## N-(1-Deoxy-1-fructosyl)phenylalanine

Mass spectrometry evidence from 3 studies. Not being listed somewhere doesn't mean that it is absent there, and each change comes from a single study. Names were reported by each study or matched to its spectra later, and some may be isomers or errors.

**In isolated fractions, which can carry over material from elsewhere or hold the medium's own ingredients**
• flower, culture medium (Dendrobium officinale) — 1 study
• cultured cells, culture medium (Limosilactobacillus fermentum) — 1 study

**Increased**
• serum of Sprague-Dawley rats | podophyllotoxin (20 mg/kg/day) vs control | 1.8-fold (n=7)